== Glycerophosphoinositol ==

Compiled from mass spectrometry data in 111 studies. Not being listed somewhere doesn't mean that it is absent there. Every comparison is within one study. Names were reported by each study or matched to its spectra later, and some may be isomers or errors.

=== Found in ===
• liver (Mus musculus) [9 studies]
• feces (Mus musculus) [7 studies]
• blood serum (Mus musculus) [4 studies]
• feces (Homo sapiens) [3 studies]
• blood plasma (Homo sapiens) [3 studies]
• colon contents (Mus musculus) [3 studies]
• hepatopancreas (Eriocheir sinensis) [2 studies]
• cecal contents (Gallus gallus) [2 studies]
• leaf (Nicotiana tabacum) [2 studies]
• bloodstream form (Trypanosoma brucei) [2 studies]
• intestinal contents (Acrossocheilus fasciatus) [1 study]
• feces (Andrias davidianus) [1 study]
• abdomen (Apis mellifera) [1 study]
• liver (Aquarana catesbeiana) [1 study]
• leaf (Arabidopsis thaliana) [1 study]
• leaf (Arabidopsis thaliana with Pseudomonas syringae) [1 study]
• polyp (Aurelia coerulea) [1 study]
• polyp (Aurelia coerulea with Bacillus paramycoides) [1 study]
• liver (Bos grunniens) [1 study]
• milk (Bos taurus) [1 study]
• leaf (Camellia sinensis) [1 study]
• skeletal muscle (Capra hircus) [1 study]
• antler tip mesenchyme (Cervus nippon) [1 study]
• cultured cells (Chlamydomonas reinhardtii) [1 study]
• cultured cells (Chlorella) [1 study]
• cultured cells (Chlorella sp.) [1 study]
• pistil (Clematis) [1 study]
• needle (Cryptomeria fortunei) [1 study]
• root (Cucurbita pepo) [1 study]
• hindgut (Cyprinus carpio) [1 study]
• hindgut (Cyprinus carpio with Aeromonas hydrophila) [1 study]
• head (Drosophila melanogaster) [1 study]
• whole body (Drosophila melanogaster) [1 study]
• muscle (Drosophila melanogaster) [1 study]
• root (Fragaria x ananassa) [1 study]
• mycelium (Fusarium oxysporum) [1 study]
• jejunal contents (Gallus gallus) [1 study]
• cultured cells (Hannaella zeae) [1 study]
• saliva (Homo sapiens) [1 study]
• colorectal tumor (Homo sapiens) [1 study]
• blood serum (Homo sapiens) [1 study]
• HK-2 cells (Homo sapiens) [1 study]
• AGS cells (Homo sapiens) [1 study]
• colon (Homo sapiens) [1 study]
• skin fibroblasts (Homo sapiens) [1 study]
• bronchial epithelial lining fluid (Homo sapiens) [1 study]
• sputum (Homo sapiens) [1 study]
• Ramos cells (Homo sapiens) [1 study]
• urine (Homo sapiens) [1 study]
• uterine fluid (Homo sapiens) [1 study]
• promastigotes (Leishmania donovani) [1 study]
• bud (Lycium barbarum) [1 study]
• forewing (Lycorma delicatula) [1 study]
• anterior insular cortex (Macaca fascicularis) [1 study]
• parietal cortex (Macaca fascicularis) [1 study]
• primary visual cortex (Macaca fascicularis) [1 study]
• colon (Macaca fascicularis) [1 study]
• seed (Medicago truncatula) [1 study]
• bone marrow-derived dendritic cells (Mus musculus) [1 study]
• tumor-associated macrophages (Mus musculus) [1 study]
• brain (Mus musculus) [1 study]
• MC3T3-E1 cells (Mus musculus) [1 study]
• intestine (Mus musculus) [1 study]
• cecal contents (Mus musculus) [1 study]
• NIH-3T3 cells (Mus musculus) [1 study]
• epididymal white adipose tissue (Mus musculus) [1 study]
• skeletal muscle (Mus musculus) [1 study]
• visceral white adipose tissue (Mus musculus) [1 study]
• bone marrow-derived macrophages (Mus musculus) [1 study]
• embryonic stem cells (Mus musculus) [1 study]
• cerebral cortex (Mus musculus) [1 study]
• rhizome (Paris fargesii) [1 study]
• rhizome (Paris forrestii) [1 study]
• rhizome (Paris polyphylla) [1 study]
• rhizome (Paris polyphylla var. yunnanensis) [1 study]
• mycelium (Penicillium italicum) [1 study]
• cecal content (Rattus norvegicus) [1 study]
• blood serum (Rattus norvegicus) [1 study]
• liver (Rattus norvegicus) [1 study]
• trigeminal nucleus caudalis (Rattus norvegicus) [1 study]
• callus (Rhododendron bailiense) [1 study]
• cultured cells (Schizosaccharomyces pombe) [1 study]
• intestinal contents (Siniperca chuatsi) [1 study]
• tuber (Solanum tuberosum) [1 study]
• shoot (Solanum tuberosum) [1 study]
• endometrium (Sus scrofa) [1 study]
• sausage (Sus scrofa) [1 study]
• heart (Sus scrofa) [1 study]
• semen (Tursiops truncatus) [1 study]
• seminal plasma (Tursiops truncatus) [1 study]
• leaf (Zea mays) [1 study]
• fermented mung bean sour liquid (microbial community with Vigna radiata) [1 study]
• forest soil (microbial community) [1 study]
• rhizosphere soil (microbial community with Glycine max) [1 study]

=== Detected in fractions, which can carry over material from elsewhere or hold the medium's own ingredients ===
• gastric cancer organoids, culture medium (Homo sapiens) [1 study]

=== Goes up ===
• bone marrow-derived macrophages from male C57BL/6 mice, differentiated with L929-conditioned medium | immune complexes plus LPS vs immune complexes alone | 1.7x (n=4)
• left colon tissue from colorectal cancer patients | left-sided tubular adenocarcinoma vs matched normal colon | 2.1x (n=10)
• embryos of developing Juglans mandshurica fruit | 70 vs 30 days after pollination | quantified only in embryo S3 (n=3)
• embryos of developing Juglans mandshurica fruit | 90 vs 30 days after pollination | quantified only in embryo S4 (n=3)
• leaves of Zea mays B73 seedlings | PEG-6000 osmotic stress (48 h) vs before treatment | 4.1x (n=3)
• leaves of Zea mays B73 seedlings | PEG-6000 osmotic stress (96 h) vs before treatment | 2.9x (n=3)
• liver of adult male C57BL/6J mice | high-fat diet vs standard diet, NQO1 transgenic | 1.5x (n=5)
• cultured Leishmania donovani promastigotes (stationary phase) cloned from clinical isolates | ISC1 strains vs Core Group strains | 1.7x (n=4)
• roots of Cucurbita pepo cv. Xinhu 105 seedlings | 200 mM NaCl vs water (1 day) | 2x (n=3)

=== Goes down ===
• cells of the halotolerant microalga Chlorella sp. AMC-2 grown in synthetic aquaculture wastewater with 100 µg/L norfloxacin | 15 ppt vs 1 ppt salinity, both with 100 µg/L norfloxacin | 4x (n=3)
• Schizosaccharomyces pombe 972 h- cells grown in EMM2 minimal medium | 0.02% glucose (starvation) vs 2% glucose | 7x (n=3)
• Schizosaccharomyces pombe 972 h- cells grown in EMM2 minimal medium | 0.03% glucose vs 2% glucose | 3.3x (n=3)
• Schizosaccharomyces pombe 972 h- cells grown in EMM2 minimal medium | 0.04% glucose vs 2% glucose | 4.7x (n=3)
• Schizosaccharomyces pombe 972 h- cells grown in EMM2 minimal medium | 0.08% glucose vs 2% glucose | 2.1x (n=3)
• Schizosaccharomyces pombe 972 h- cells grown in EMM2 minimal medium | 0.1% glucose vs 2% glucose | 1.9x (n=3)
• feces of mice | DSS-induced colitis vs healthy | 29x (n=9)
• feces of male C57BL/6J mice | cefaclor exposure vs no antibiotic | 2.8x (n=10)
• kernels of Chinese chestnut (Castanea mollissima) nuts stored at 2 °C | 6 months vs 0 months of storage at 2 °C, cultivar Yanshanzaofeng | 2x (n=3)
• kernels of Chinese chestnut (Castanea mollissima) nuts stored at 2 °C | browning-resistant Yanshanzaofeng vs browning-susceptible Yanlong, after 6 months at 2 °C | 1.8x (n=3)
• human Ramos Burkitt lymphoma cells | oligomycin (1 µM overnight) vs untreated, wild type | 2.8x (n=4)
• mouse RAW 264.7 macrophage cells | H. pylori PMSS1 infection vs uninfected | 24x (n=4)
• roots of Cucurbita pepo cv. Xinhu 105 seedlings | hydrogen-rich water vs water, both with 200 mM NaCl (1 day) | 2.3x (n=3)
• preservative-free low-temperature pork sausage in natural porcine casing | storage at 20 °C for 8 days vs day 0 | 2.4x (n=6)
• preservative-free low-temperature pork sausage in natural porcine casing | storage at 20 °C for 12 days vs day 0 | 1.7x (n=6)